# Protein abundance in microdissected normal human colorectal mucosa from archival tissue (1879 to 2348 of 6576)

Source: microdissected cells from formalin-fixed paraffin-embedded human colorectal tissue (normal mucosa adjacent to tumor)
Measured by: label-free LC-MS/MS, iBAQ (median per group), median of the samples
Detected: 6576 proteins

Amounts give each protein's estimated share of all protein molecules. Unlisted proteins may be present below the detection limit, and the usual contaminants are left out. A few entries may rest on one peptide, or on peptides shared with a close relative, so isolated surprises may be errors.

SAR1B – Small COPII coat GTPase SAR1B — 41 ppm
NAA15 – N-alpha-acetyltransferase 15, NatA auxiliary subunit — 41 ppm
TSPYL1 – Testis-specific Y-encoded-like protein 1 — 41 ppm
ACTR1B – Beta-centractin — 41 ppm
DR1 – Protein Dr1 — 41 ppm
SDHD – Succinate dehydrogenase [ubiquinone] cytochrome b small subunit, mitochondrial — 41 ppm
PTCD3 – Small ribosomal subunit protein mS39 — 41 ppm
PSMB5 – Proteasome subunit beta type-5 — 40 ppm
EIF5B – Eukaryotic translation initiation factor 5B — 40 ppm
CFL2 – Cofilin-2 — 40 ppm
NMI – N-myc-interactor — 40 ppm
ATP6V1C1 – V-type proton ATPase subunit C 1 — 40 ppm
CHCHD1 – Small ribosomal subunit protein mS37 — 40 ppm
FAH – Fumarylacetoacetase — 40 ppm
AUH – Methylglutaconyl-CoA hydratase, mitochondrial — 40 ppm
STXBP2 – Syntaxin-binding protein 2 — 40 ppm
STAT3 – Signal transducer and activator of transcription 3 — 40 ppm
FN1 – Fibronectin — 40 ppm
OSGEP – tRNA N6-adenosine threonylcarbamoyltransferase — 40 ppm
WASF2 – Actin-binding protein WASF2 — 40 ppm
ADAM10 – Disintegrin and metalloproteinase domain-containing protein 10 — 40 ppm
TRIAP1 – TP53-regulated inhibitor of apoptosis 1 — 40 ppm
MRRF – Ribosome-recycling factor, mitochondrial — 40 ppm
NUDT4 – Diphosphoinositol polyphosphate phosphohydrolase 2 — 40 ppm
MPDU1 – Mannose-P-dolichol utilization defect 1 protein — 40 ppm
NAA10 – N-alpha-acetyltransferase 10 — 40 ppm
GRN – Progranulin — 40 ppm
HDGFL3 – Hepatoma-derived growth factor-related protein 3 — 40 ppm
ACOX1 – Peroxisomal acyl-coenzyme A oxidase 1 — 40 ppm
METAP2 – Methionine aminopeptidase 2 — 40 ppm
AP2A1 – AP-2 complex subunit alpha-1 — 40 ppm
ENOPH1 – Enolase-phosphatase E1 — 40 ppm
BID – BH3-interacting domain death agonist — 40 ppm
VPS25 – Vacuolar protein-sorting-associated protein 25 — 39 ppm
CIAO2A – Cytosolic iron-sulfur assembly component 2A — 39 ppm
RBM17 – Splicing factor 45 — 39 ppm
BGN – Biglycan — 39 ppm
PFDN4 – Prefoldin subunit 4 — 39 ppm
DDI2 – Protein DDI1 homolog 2 — 39 ppm
RWDD1 – RWD domain-containing protein 1 — 39 ppm
ATXN2L – Ataxin-2-like protein — 39 ppm
GPT – Alanine aminotransferase 1 — 39 ppm
EXOSC8 – Exosome complex component RRP43 — 39 ppm
RANGAP1 – Ran GTPase-activating protein 1 — 39 ppm
COMTD1 – Catechol O-methyltransferase domain-containing protein 1 — 39 ppm
HAAO – 3-hydroxyanthranilate 3,4-dioxygenase — 39 ppm
GSTM1 – Glutathione S-transferase Mu 1 — 39 ppm
NFYB – Nuclear transcription factor Y subunit beta — 39 ppm
LRRC57 – Leucine-rich repeat-containing protein 57 — 39 ppm
MTX1 – Metaxin-1 — 39 ppm
ELMOD2 – ELMO domain-containing protein 2 — 39 ppm
RTN1 – Reticulon-1 — 39 ppm
EIF2A – Eukaryotic translation initiation factor 2A — 39 ppm
RRAS – Ras-related protein R-Ras — 39 ppm
SIGMAR1 – Sigma non-opioid intracellular receptor 1 — 38 ppm
PTPA – Serine/threonine-protein phosphatase 2A activator — 38 ppm
HMBS – Porphobilinogen deaminase — 38 ppm
AP1S1 – AP-1 complex subunit sigma-1A — 38 ppm
SHTN1 – Shootin-1 — 38 ppm
GCN1 – Stalled ribosome sensor GCN1 — 38 ppm
COPS6 – COP9 signalosome complex subunit 6 — 38 ppm
RALB – Ras-related protein Ral-B — 38 ppm
PPM1A – Protein phosphatase 1A — 38 ppm
HDDC3 – Guanosine-3',5'-bis(diphosphate) 3'-pyrophosphohydrolase MESH1 — 38 ppm
ACTB – Actin, cytoplasmic 1 — 38 ppm
SYK – Tyrosine-protein kinase SYK — 38 ppm
MXRA7 – Matrix-remodeling-associated protein 7 — 38 ppm
COMMD3 – COMM domain-containing protein 3 — 38 ppm
UBA5 – Ubiquitin-like modifier-activating enzyme 5 — 38 ppm
RABGGTB – Geranylgeranyl transferase type-2 subunit beta — 38 ppm
MRPL46 – Large ribosomal subunit protein mL46 — 38 ppm
COX17 – Cytochrome c oxidase copper chaperone — 38 ppm
SNAP29 – Synaptosomal-associated protein 29 — 38 ppm
MRPL58 – Large ribosomal subunit protein mL62 — 38 ppm
ITGB6 – Integrin beta-6 — 38 ppm
ATP6V1G1 – V-type proton ATPase subunit G 1 — 38 ppm
DAP – Death-associated protein 1 — 38 ppm
VBP1 – Prefoldin subunit 3 — 37 ppm
PITRM1 – Presequence protease, mitochondrial — 37 ppm
EPS8L3 – Epidermal growth factor receptor kinase substrate 8-like protein 3 — 37 ppm
HCCS – Holocytochrome c-type synthase — 37 ppm
ITGB4 – Integrin beta-4 — 37 ppm
COASY – Bifunctional coenzyme A synthase — 37 ppm
IDI1 – Isopentenyl-diphosphate Delta-isomerase 1 — 37 ppm
COX16 – Cytochrome c oxidase assembly protein COX16 homolog, mitochondrial — 37 ppm
ISOC2 – Isochorismatase domain-containing protein 2 — 37 ppm
ALAD – Delta-aminolevulinic acid dehydratase — 37 ppm
RMDN1 – Regulator of microtubule dynamics protein 1 — 37 ppm
RRAS2 – Ras-related protein R-Ras2 — 37 ppm
ITGA2 – Integrin alpha-2 — 37 ppm
APOC2 – Apolipoprotein C-II — 37 ppm
DHCR7 – 7-dehydrocholesterol reductase — 37 ppm
PARP4 – Protein mono-ADP-ribosyltransferase PARP4 — 36 ppm
KIF13B – Kinesin-like protein KIF13B — 36 ppm
ENDOD1 – Endonuclease domain-containing 1 protein — 36 ppm
PM20D2 – Xaa-Arg dipeptidase — 36 ppm
SNX7 – Sorting nexin-7 — 36 ppm
ARG1 – Arginase-1 — 36 ppm
SEC23A – Protein transport protein Sec23A — 36 ppm
RAB13 – Ras-related protein Rab-13 — 36 ppm
EPS8L2 – Epidermal growth factor receptor kinase substrate 8-like protein 2 — 36 ppm
FMOD – Fibromodulin — 36 ppm
TRA2B – Transformer-2 protein homolog beta — 36 ppm
CDX2 – Homeobox protein CDX-2 — 36 ppm
HSBP1 – Heat shock factor-binding protein 1 — 36 ppm
PGM5 – Phosphoglucomutase-like protein 5 — 36 ppm
HINT2 – Adenosine 5'-monophosphoramidase HINT2 — 36 ppm
CD14 – Monocyte differentiation antigen CD14 — 36 ppm
LRBA – Lipopolysaccharide-responsive and beige-like anchor protein — 36 ppm
ARPP19 – cAMP-regulated phosphoprotein 19 — 36 ppm
MAGT1 – Dolichyl-diphosphooligosaccharide--protein glycosyltransferase subunit MAGT1 — 36 ppm
MRPL21 – Large ribosomal subunit protein bL21m — 36 ppm
TRPC4AP – Short transient receptor potential channel 4-associated protein — 36 ppm
WDR77 – Methylosome protein WDR77 — 36 ppm
COL18A1 – Collagen alpha-1(XVIII) chain — 36 ppm
CHTOP – Chromatin target of PRMT1 protein — 36 ppm
GCLC – Glutamate--cysteine ligase catalytic subunit — 36 ppm
XPO1 – Exportin-1 — 36 ppm
ATXN3 – Ataxin-3 — 36 ppm
NACA — 36 ppm
CMTM6 – CKLF-like MARVEL transmembrane domain-containing protein 6 — 35 ppm
PICALM – Phosphatidylinositol-binding clathrin assembly protein — 35 ppm
PAWR – PRKC apoptosis WT1 regulator protein — 35 ppm
DPY30 – Protein dpy-30 homolog — 35 ppm
INPP1 – Inositol polyphosphate 1-phosphatase — 35 ppm
UQCC1 – Ubiquinol-cytochrome c reductase complex assembly factor 1 — 35 ppm
ENTPD1 – Ectonucleoside triphosphate diphosphohydrolase 1 — 35 ppm
SMARCA5 – SWI/SNF-related matrix-associated actin-dependent regulator of chromatin subfamily A member 5 — 35 ppm
ACYP2 – Acylphosphatase-2 — 35 ppm
HID1 – Protein HID1 — 35 ppm
SRRT – Serrate RNA effector molecule homolog — 35 ppm
CPS1 – Carbamoyl-phosphate synthase [ammonia], mitochondrial — 35 ppm
COQ5 – 2-methoxy-6-polyprenyl-1,4-benzoquinol methylase, mitochondrial — 35 ppm
IGBP1 – Immunoglobulin-binding protein 1 — 35 ppm
POR – NADPH--cytochrome P450 reductase — 35 ppm
RPA3 – Replication protein A 14 kDa subunit — 35 ppm
MAPK14 – Mitogen-activated protein kinase 14 — 35 ppm
NT5C3A – Cytosolic 5'-nucleotidase 3A — 35 ppm
VAMP5 – Vesicle-associated membrane protein 5 — 35 ppm
GOLIM4 – Golgi integral membrane protein 4 — 35 ppm
TMEM263 – Transmembrane protein 263 — 35 ppm
BLOC1S1 – Biogenesis of lysosome-related organelles complex 1 subunit 1 — 35 ppm
METAP1 – Methionine aminopeptidase 1 — 35 ppm
UFD1 – Ubiquitin recognition factor in ER-associated degradation protein 1 — 35 ppm
SDSL – Serine dehydratase-like — 35 ppm
TRMT112 – Multifunctional methyltransferase subunit TRM112-like protein — 35 ppm
MAN1A1 – Mannosyl-oligosaccharide 1,2-alpha-mannosidase IA — 35 ppm
DTD1 – D-aminoacyl-tRNA deacylase 1 — 35 ppm
AGA – N(4)-(beta-N-acetylglucosaminyl)-L-asparaginase — 35 ppm
COMMD4 – COMM domain-containing protein 4 — 35 ppm
LARS2 – Leucine--tRNA ligase, mitochondrial — 34 ppm
USH1C – Harmonin — 34 ppm
SELENOF – Selenoprotein F — 34 ppm
FKBP11 – Peptidyl-prolyl cis-trans isomerase FKBP11 — 34 ppm
ITIH1 – Inter-alpha-trypsin inhibitor heavy chain H1 — 34 ppm
TFRC – Transferrin receptor protein 1 — 34 ppm
MTARC2 – Mitochondrial amidoxime reducing component 2 — 34 ppm
YIF1A – Protein YIF1A — 34 ppm
MAP2K2 – Dual specificity mitogen-activated protein kinase kinase 2 — 34 ppm
WDFY1 – WD repeat and FYVE domain-containing protein 1 — 34 ppm
SLC27A2 – Long-chain fatty acid transport protein 2 — 34 ppm
GAR1 – H/ACA ribonucleoprotein complex subunit 1 — 34 ppm
PNPT1 – Polyribonucleotide nucleotidyltransferase 1, mitochondrial — 34 ppm
RNMT – mRNA cap guanine-N(7) methyltransferase — 34 ppm
NOVA2 – RNA-binding protein Nova-2 — 34 ppm
SST – Somatostatin — 34 ppm
LEMD2 – LEM domain-containing protein 2 — 34 ppm
PTGR3 – Prostaglandin reductase 3 — 34 ppm
MRPL51 – Large ribosomal subunit protein mL51 — 34 ppm
VSIG2 – V-set and immunoglobulin domain-containing protein 2 — 34 ppm
SERPINB9 – Serpin B9 — 33 ppm
ADK – Adenosine kinase — 33 ppm
SEC23IP – SEC23-interacting protein — 33 ppm
CHCHD6 – MICOS complex subunit MIC25 — 33 ppm
C19orf53 – Leydig cell tumor 10 kDa protein homolog — 33 ppm
AIMP2 – Aminoacyl tRNA synthase complex-interacting multifunctional protein 2 — 33 ppm
RCN2 – Reticulocalbin-2 — 33 ppm
CPE – Carboxypeptidase E — 33 ppm
SCAMP4 – Secretory carrier-associated membrane protein 4 — 33 ppm
NAT1 – Arylamine N-acetyltransferase 1 — 33 ppm
PC – Pyruvate carboxylase, mitochondrial — 33 ppm
DAZAP1 – DAZ-associated protein 1 — 33 ppm
ITGAV – Integrin alpha-V — 33 ppm
NHLRC2 – NHL repeat-containing protein 2 — 33 ppm
APPL1 – DCC-interacting protein 13-alpha — 33 ppm
GNG11 – Guanine nucleotide-binding protein G(I)/G(S)/G(O) subunit gamma-11 — 33 ppm
THG1L – Probable tRNA(His) guanylyltransferase — 33 ppm
MRPL34 – Large ribosomal subunit protein bL34m — 33 ppm
MAN2C1 – Alpha-mannosidase 2C1 — 33 ppm
GPS1 – COP9 signalosome complex subunit 1 — 33 ppm
CPSF6 – Cleavage and polyadenylation specificity factor subunit 6 — 33 ppm
GTF2I – General transcription factor II-I — 33 ppm
PSMG1 – Proteasome assembly chaperone 1 — 33 ppm
DCTD – Deoxycytidylate deaminase — 33 ppm
DMAC1 – Distal membrane-arm assembly complex protein 1 — 33 ppm
ENDOG – Endonuclease G, mitochondrial — 33 ppm
COPS5 – COP9 signalosome complex subunit 5 — 33 ppm
PDLIM7 – PDZ and LIM domain protein 7 — 33 ppm
MAP1LC3A – Microtubule-associated protein 1 light chain 3 alpha — 32 ppm
TIMM21 – Mitochondrial import inner membrane translocase subunit Tim21 — 32 ppm
GOLM2 – Protein GOLM2 — 32 ppm
TIMP1 – Metalloproteinase inhibitor 1 — 32 ppm
ELOVL1 – Very long chain fatty acid elongase 1 — 32 ppm
TNKS1BP1 – 182 kDa tankyrase-1-binding protein — 32 ppm
SEPHS1 – Selenide, water dikinase 1 — 32 ppm
AUP1 – Lipid droplet-regulating VLDL assembly factor AUP1 — 32 ppm
HSPH1 – Heat shock protein 105 kDa — 32 ppm
ACOT11 – Acyl-coenzyme A thioesterase 11 — 32 ppm
MYO1B – Unconventional myosin-Ib — 32 ppm
TRPM4 – Transient receptor potential cation channel subfamily M member 4 — 32 ppm
MMAB – Corrinoid adenosyltransferase MMAB — 32 ppm
FEN1 – Flap endonuclease 1 — 32 ppm
ZC3HAV1 – Zinc finger CCCH-type antiviral protein 1 — 32 ppm
MAVS – Mitochondrial antiviral-signaling protein — 32 ppm
YBX3 – Y-box-binding protein 3 — 32 ppm
IPO5 – Importin-5 — 32 ppm
SF3B2 – Splicing factor 3B subunit 2 — 32 ppm
USP7 – Ubiquitin carboxyl-terminal hydrolase 7 — 32 ppm
BPNT2 – Golgi-resident adenosine 3',5'-bisphosphate 3'-phosphatase — 32 ppm
MAIP1 – m-AAA protease-interacting protein 1, mitochondrial — 32 ppm
TNPO1 – Transportin-1 — 32 ppm
ISCU – Iron-sulfur cluster assembly enzyme ISCU — 31 ppm
IBA57 – Iron-sulfur cluster assembly factor IBA57, mitochondrial — 31 ppm
AP1G1 – AP-1 complex subunit gamma-1 — 31 ppm
POLDIP3 – Polymerase delta-interacting protein 3 — 31 ppm
NUMA1 – Nuclear mitotic apparatus protein 1 — 31 ppm
MPI – Mannose-6-phosphate isomerase — 31 ppm
DIAPH1 – Protein diaphanous homolog 1 — 31 ppm
IFT25 – Intraflagellar transport protein 25 homolog — 31 ppm
MRE11 – Double-strand break repair protein MRE11 — 31 ppm
ACOT7 – Cytosolic acyl coenzyme A thioester hydrolase — 31 ppm
FSCN1 – Fascin — 31 ppm
COPS7A – COP9 signalosome complex subunit 7a — 31 ppm
STAM2 – Signal transducing adapter molecule 2 — 31 ppm
LZTFL1 – Leucine zipper transcription factor-like protein 1 — 31 ppm
GTF2F2 – General transcription factor IIF subunit 2 — 31 ppm
B3GNT6 – Acetylgalactosaminyl-O-glycosyl-glycoprotein beta-1,3-N-acetylglucosaminyltransferase — 31 ppm
SPG7 – Mitochondrial inner membrane m-AAA protease component paraplegin — 31 ppm
PYCR2 – Pyrroline-5-carboxylate reductase 2 — 31 ppm
HEPH – Hephaestin — 31 ppm
SELENOS – Selenoprotein S — 31 ppm
MEMO1 – Protein MEMO1 — 31 ppm
GNS – N-acetylglucosamine-6-sulfatase — 31 ppm
LLPH – Protein LLP homolog — 31 ppm
POLR2C – DNA-directed RNA polymerase II subunit RPB3 — 31 ppm
GNAO1 – Guanine nucleotide-binding protein G(o) subunit alpha — 31 ppm
PRMT5 – Protein arginine N-methyltransferase 5 — 31 ppm
PITPNA – Phosphatidylinositol transfer protein alpha isoform — 30 ppm
RNASE1 – Ribonuclease pancreatic — 30 ppm
RAP1GDS1 – Rap1 GTPase-GDP dissociation stimulator 1 — 30 ppm
UBAP2L – Ubiquitin-associated protein 2-like — 30 ppm
FGL2 – Fibroleukin — 30 ppm
RNASE6 – Ribonuclease K6 — 30 ppm
MRPS31 – Small ribosomal subunit protein mS31 — 30 ppm
PLA2G2A – Phospholipase A2, membrane associated — 30 ppm
OARD1 – ADP-ribose glycohydrolase OARD1 — 30 ppm
CIAPIN1 – Anamorsin — 30 ppm
MTA2 – Metastasis-associated protein MTA2 — 30 ppm
JPT1 – Jupiter microtubule associated homolog 1 — 30 ppm
NPM3 – Nucleoplasmin-3 — 30 ppm
LRPAP1 – Alpha-2-macroglobulin receptor-associated protein — 30 ppm
ESYT1 – Extended synaptotagmin-1 — 30 ppm
G3BP2 – Ras GTPase-activating protein-binding protein 2 — 30 ppm
GPNMB – Transmembrane glycoprotein NMB — 30 ppm
EPN1 – Epsin-1 — 30 ppm
PPP2R5D – Serine/threonine-protein phosphatase 2A 56 kDa regulatory subunit delta isoform — 30 ppm
IMUP – Immortalization up-regulated protein — 30 ppm
GATD1 – Glutamine amidotransferase-like class 1 domain-containing protein 1 — 30 ppm
STXBP3 – Syntaxin-binding protein 3 — 30 ppm
TOR1B – Torsin-1B — 30 ppm
PLCB3 – 1-phosphatidylinositol 4,5-bisphosphate phosphodiesterase beta-3 — 30 ppm
DCK – Deoxycytidine kinase — 29 ppm
MRPL48 – Large ribosomal subunit protein mL48 — 29 ppm
WBP2 – WW domain-binding protein 2 — 29 ppm
EPB41L2 – Band 4.1-like protein 2 — 29 ppm
HS1BP3 – HCLS1-binding protein 3 — 29 ppm
RPRD1B – Regulation of nuclear pre-mRNA domain-containing protein 1B — 29 ppm
EXOSC6 – Exosome complex component MTR3 — 29 ppm
ME1 – NADP-dependent malic enzyme — 29 ppm
PPP6C – Serine/threonine-protein phosphatase 6 catalytic subunit — 29 ppm
CRELD2 – Protein disulfide isomerase CRELD2 — 29 ppm
H2BC5 – Histone H2B type 1-D — 29 ppm
SIGIRR – Single Ig IL-1-related receptor — 29 ppm
NOL7 – U3 small nucleolar RNA-associated protein NOL7 — 29 ppm
TOM1 – Target of Myb1 membrane trafficking protein — 29 ppm
SNX4 – Sorting nexin-4 — 29 ppm
TATDN1 – Deoxyribonuclease TATDN1 — 29 ppm
CASK – Peripheral plasma membrane protein CASK — 29 ppm
IFI35 – Interferon-induced 35 kDa protein — 29 ppm
SCIN – Scinderin — 29 ppm
GLYR1 – Cytokine-like nuclear factor N-PAC — 29 ppm
RECQL – ATP-dependent DNA helicase Q1 — 29 ppm
NUBPL – Iron-sulfur cluster transfer protein NUBPL — 29 ppm
AP3D1 – AP-3 complex subunit delta-1 — 29 ppm
FN3KRP – Ketosamine-3-kinase — 29 ppm
CYP27A1 – Sterol 26-hydroxylase, mitochondrial — 29 ppm
TEX264 – Testis-expressed protein 264 — 29 ppm
RAB3D – Ras-related protein Rab-3D — 29 ppm
PSMD10 – 26S proteasome non-ATPase regulatory subunit 10 — 29 ppm
HACD2 – Very-long-chain (3R)-3-hydroxyacyl-CoA dehydratase 2 — 29 ppm
TMX2 – Thioredoxin-related transmembrane protein 2 — 29 ppm
CYBB – NADPH oxidase 2 — 29 ppm
GAA – Lysosomal alpha-glucosidase — 29 ppm
EBNA1BP2 – Probable rRNA-processing protein EBP2 — 29 ppm
MICU2 – Calcium uptake protein 2, mitochondrial — 29 ppm
APOL2 – Apolipoprotein L2 — 29 ppm
CNBP – CCHC-type zinc finger nucleic acid binding protein — 29 ppm
MTHFS – 5-formyltetrahydrofolate cyclo-ligase — 29 ppm
HMGN3 – High mobility group nucleosome-binding domain-containing protein 3 — 29 ppm
COLGALT1 – Procollagen galactosyltransferase 1 — 29 ppm
UBA3 – NEDD8-activating enzyme E1 catalytic subunit — 29 ppm
CD180 – CD180 antigen — 29 ppm
CIB1 – Calcium and integrin-binding protein 1 — 29 ppm
COMMD7 – COMM domain-containing protein 7 — 29 ppm
MGAT1 – Alpha-1,3-mannosyl-glycoprotein 2-beta-N-acetylglucosaminyltransferase — 29 ppm
PDE12 – 2',5'-phosphodiesterase 12 — 28 ppm
TTC22 – Tetratricopeptide repeat protein 22 — 28 ppm
TOM1L1 – TOM1-like protein 1 — 28 ppm
THOC3 – THO complex subunit 3 — 28 ppm
BAIAP2L1 – BAR/IMD domain-containing adapter protein 2-like 1 — 28 ppm
SF3A2 – Splicing factor 3A subunit 2 — 28 ppm
NT5DC1 – 5'-nucleotidase domain-containing protein 1 — 28 ppm
SEC24D – Protein transport protein Sec24D — 28 ppm
RTCA – RNA 3'-terminal phosphate cyclase — 28 ppm
RSL1D1 – Ribosomal L1 domain-containing protein 1 — 28 ppm
APOA4 – Apolipoprotein A-IV — 28 ppm
HACD3 – Very-long-chain (3R)-3-hydroxyacyl-CoA dehydratase 3 — 28 ppm
CCDC12 – Coiled-coil domain-containing protein 12 — 28 ppm
EXOSC9 – Exosome complex component RRP45 — 28 ppm
YTHDF2 – YTH domain-containing family protein 2 — 28 ppm
GYG1 – Glycogenin-1 — 28 ppm
MAN2A1 – Alpha-mannosidase 2 — 28 ppm
C9 – Complement component C9 — 28 ppm
SPATS2L – SPATS2-like protein — 28 ppm
RHOC – Rho-related GTP-binding protein RhoC — 28 ppm
ARPIN – Arpin — 28 ppm
PTBP3 – Polypyrimidine tract-binding protein 3 — 28 ppm
HAGH – Hydroxyacylglutathione hydrolase, mitochondrial — 28 ppm
SLC26A3 – Chloride anion exchanger — 28 ppm
GOSR2 – Golgi SNAP receptor complex member 2 — 28 ppm
TMEM109 – Voltage-gated monoatomic cation channel TMEM109 — 28 ppm
NOP56 – Nucleolar protein 56 — 28 ppm
RDH14 – Retinol dehydrogenase 14 — 28 ppm
PALLD – Palladin — 28 ppm
NXPE1 – NXPE family member 1 — 28 ppm
PPM1B – Protein phosphatase 1B — 28 ppm
CD44 – CD44 antigen — 28 ppm
SCAMP2 – Secretory carrier-associated membrane protein 2 — 28 ppm
BLMH – Bleomycin hydrolase — 27 ppm
CHCHD4 – Mitochondrial intermembrane space import and assembly protein 40 — 27 ppm
RANBP3 – Ran-binding protein 3 — 27 ppm
SNRNP40 – U5 small nuclear ribonucleoprotein 40 kDa protein — 27 ppm
SDHC – Succinate dehydrogenase cytochrome b560 subunit, mitochondrial — 27 ppm
ITGA3 – Integrin alpha-3 — 27 ppm
ITGB2 – Integrin beta-2 — 27 ppm
BCL10 – B-cell lymphoma/leukemia 10 — 27 ppm
MYLK – Myosin light chain kinase, smooth muscle — 27 ppm
SOD3 – Extracellular superoxide dismutase [Cu-Zn] — 27 ppm
GBE1 – 1,4-alpha-glucan-branching enzyme — 27 ppm
CAVIN3 – Caveolae-associated protein 3 — 27 ppm
BORCS6 – BLOC-1-related complex subunit 6 — 27 ppm
LACTB2 – Endoribonuclease LACTB2 — 27 ppm
IFT27 – Intraflagellar transport protein 27 homolog — 27 ppm
CD48 – CD48 antigen — 27 ppm
STX17 – Syntaxin-17 — 27 ppm
STAP2 – Signal-transducing adaptor protein 2 — 27 ppm
PXMP2 – Peroxisomal membrane protein 2 — 27 ppm
DIABLO – Diablo IAP-binding mitochondrial protein — 27 ppm
SUMO3 – Small ubiquitin-related modifier 3 — 27 ppm
PPP5C – Serine/threonine-protein phosphatase 5 — 27 ppm
EIF2B3 – Translation initiation factor eIF2B subunit gamma — 27 ppm
ACP3 – Prostatic acid phosphatase — 27 ppm
SNX9 – Sorting nexin-9 — 27 ppm
EMG1 – Ribosomal RNA small subunit methyltransferase NEP1 — 27 ppm
KIF3B – Kinesin-like protein KIF3B — 27 ppm
CARD16 – Caspase recruitment domain-containing protein 16 — 27 ppm
SPON1 – Spondin-1 — 27 ppm
MRPS25 – Small ribosomal subunit protein mS25 — 27 ppm
EMC4 – ER membrane protein complex subunit 4 — 27 ppm
TP53RK – EKC/KEOPS complex subunit TP53RK — 27 ppm
MRPL13 – Large ribosomal subunit protein uL13m — 27 ppm
AP2B1 – AP-2 complex subunit beta — 27 ppm
SPAG7 – Sperm-associated antigen 7 — 26 ppm
TSPAN3 – Tetraspanin-3 — 26 ppm
NOP10 – H/ACA ribonucleoprotein complex subunit 3 — 26 ppm
UBE2G2 – Ubiquitin-conjugating enzyme E2 G2 — 26 ppm
PRAF2 – PRA1 family protein 2 — 26 ppm
YIPF4 – Protein YIPF4 — 26 ppm
COA4 – Cytochrome c oxidase assembly factor 4 homolog, mitochondrial — 26 ppm
MFAP2 – Microfibrillar-associated protein 2 — 26 ppm
RAP2B – Ras-related protein Rap-2b — 26 ppm
STK38L – Serine/threonine-protein kinase 38-like — 26 ppm
NMT1 – Glycylpeptide N-tetradecanoyltransferase 1 — 26 ppm
VPS26B – Vacuolar protein sorting-associated protein 26B — 26 ppm
PITHD1 – PITH domain-containing protein 1 — 26 ppm
ANO10 – Anoctamin-10 — 26 ppm
MYO5B – Unconventional myosin-Vb — 26 ppm
PGGT1B – Geranylgeranyl transferase type-1 subunit beta — 26 ppm
CYP2S1 – Cytochrome P450 2S1 — 26 ppm
ABCF3 – ATP-binding cassette sub-family F member 3 — 26 ppm
CHP1 – Calcineurin B homologous protein 1 — 26 ppm
SFXN2 – Sideroflexin-2 — 26 ppm
PPT1 – Palmitoyl-protein thioesterase 1 — 26 ppm
XRN2 – 5'-3' exoribonuclease 2 — 26 ppm
MOB2 – MOB kinase activator 2 — 26 ppm
COMMD6 – COMM domain-containing protein 6 — 26 ppm
SPTLC2 – Serine palmitoyltransferase 2 — 26 ppm
PHPT1 – 14 kDa phosphohistidine phosphatase — 26 ppm
VAMP7 – Vesicle-associated membrane protein 7 — 26 ppm
L2HGDH – L-2-hydroxyglutarate dehydrogenase, mitochondrial — 26 ppm
DKC1 – H/ACA ribonucleoprotein complex subunit DKC1 — 26 ppm
CLDN4 – Claudin-4 — 26 ppm
EMC2 – ER membrane protein complex subunit 2 — 26 ppm
VKORC1L1 – Vitamin K epoxide reductase complex subunit 1-like protein 1 — 26 ppm
EMC1 – ER membrane protein complex subunit 1 — 26 ppm
CLUH – Clustered mitochondria protein homolog — 26 ppm
RBM12 – RNA-binding protein 12 — 26 ppm
TIMM8B – Mitochondrial import inner membrane translocase subunit Tim8 B — 26 ppm
PLAA – Phospholipase A-2-activating protein — 26 ppm
TJP2 – Tight junction protein 2 — 26 ppm
MMAA – Methylmalonic aciduria type A protein, mitochondrial — 26 ppm
AP3M1 – AP-3 complex subunit mu-1 — 25 ppm
FUT3 – 3-galactosyl-N-acetylglucosaminide 4-alpha-L-fucosyltransferase FUT3 — 25 ppm
DYNC1LI1 – Cytoplasmic dynein 1 light intermediate chain 1 — 25 ppm
SLPI – Antileukoproteinase — 25 ppm
MRI1 – Methylthioribose-1-phosphate isomerase — 25 ppm
NPTN – Neuroplastin — 25 ppm
ESYT2 – Extended synaptotagmin-2 — 25 ppm
PRKCD – Protein kinase C delta type — 25 ppm
NUDT16L1 – Tudor-interacting repair regulator protein — 25 ppm
DDX39A – ATP-dependent RNA helicase DDX39A — 25 ppm
ARSA – Arylsulfatase A — 25 ppm
NMNAT1 – Nicotinamide/nicotinic acid mononucleotide adenylyltransferase 1 — 25 ppm
CHID1 – Chitinase domain-containing protein 1 — 25 ppm
PLS3 – Plastin-3 — 25 ppm
MPZL1 – Myelin protein zero-like protein 1 — 25 ppm
EPPK1 – Epiplakin — 25 ppm
PPP1R14A – Protein phosphatase 1 regulatory subunit 14A — 25 ppm
AMT – Aminomethyltransferase, mitochondrial — 25 ppm
ATXN7L3B – Ataxin-7-like protein 3B — 25 ppm
PTGR2 – Prostaglandin reductase 2 — 25 ppm
WASL – Actin nucleation-promoting factor WASL — 25 ppm
MAP2K6 – Dual specificity mitogen-activated protein kinase kinase 6 — 25 ppm
GGACT – Gamma-glutamylaminecyclotransferase — 25 ppm
XPO7 – Exportin-7 — 25 ppm
RHBDL2 – Rhomboid-related protein 2 — 25 ppm
UBXN4 – UBX domain-containing protein 4 — 25 ppm
GDPD3 – Lysophospholipase D GDPD3 — 25 ppm
CCDC91 – Coiled-coil domain-containing protein 91 — 25 ppm
CDK13 – Cyclin-dependent kinase 13 — 25 ppm
DMAC2L – ATP synthase subunit s, mitochondrial — 25 ppm
PCYT2 – Ethanolamine-phosphate cytidylyltransferase — 25 ppm
MRPS30 – Large ribosomal subunit protein mL65 — 24 ppm
WARS2 – Tryptophan--tRNA ligase, mitochondrial — 24 ppm
RTN4 – Reticulon-4 — 24 ppm
FAS – Tumor necrosis factor receptor superfamily member 6 — 24 ppm
OTC – Ornithine transcarbamylase, mitochondrial — 24 ppm
UNG – Uracil-DNA glycosylase — 24 ppm
PNPO – Pyridoxine-5'-phosphate oxidase — 24 ppm
MRPS10 – Small ribosomal subunit protein uS10m — 24 ppm
MCM2 – DNA replication licensing factor MCM2 — 24 ppm
HMOX1 – Heme oxygenase 1 — 24 ppm
MRPS27 – Small ribosomal subunit protein mS27 — 24 ppm
REP15 – Rab15 effector protein — 24 ppm
DRAP1 – Dr1-associated corepressor — 24 ppm
ITPA – Inosine triphosphate pyrophosphatase — 24 ppm
CDX1 – Homeobox protein CDX-1 — 24 ppm
SF3B1 – Splicing factor 3B subunit 1 — 24 ppm
CHMP6 – Charged multivesicular body protein 6 — 24 ppm
ILKAP – Integrin-linked kinase-associated serine/threonine phosphatase 2C — 24 ppm